Sterol lipids in the cerebellum of 6-week-old female C57BL/6J mice

Cerebella from young adult female mice were homogenized, extracted and saponified, so each sterol is measured as the sum of its free and esterified forms. After derivatization with picolinic acid, sterols were identified by matching retention time, collision cross-section, mass and fragment spectra on an ion mobility mass spectrometer. The brain synthesizes nearly all of its cholesterol locally, because plasma lipoproteins do not cross the blood-brain barrier.

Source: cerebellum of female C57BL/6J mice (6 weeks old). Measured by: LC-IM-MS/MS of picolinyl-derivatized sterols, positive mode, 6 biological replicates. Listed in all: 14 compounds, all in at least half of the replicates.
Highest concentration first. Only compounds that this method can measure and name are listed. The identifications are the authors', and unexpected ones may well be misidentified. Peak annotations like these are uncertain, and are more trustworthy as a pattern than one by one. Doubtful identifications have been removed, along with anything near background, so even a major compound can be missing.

Cholesterol; Zymosterol; Desmosterol; 7-Dehydrocholesterol; Cholestanol; Campesterol; beta-Sitosterol; 24,25-Dihydrolanosterol; 7alpha-Hydroxycholesterol; 5,6alpha-Epoxycholesterol; 4beta-Hydroxycholesterol; 7-Ketocholesterol; Pregnenolone; Lanosterol.

After cholesterol, the highest-ranked sterols are the synthesis intermediates zymosterol, desmosterol and 7-dehydrocholesterol, which reflects ongoing local cholesterol production. Small amounts of the plant sterols campesterol and beta-sitosterol, which can only come from the diet, were also measured, along with the neurosteroid precursor pregnenolone.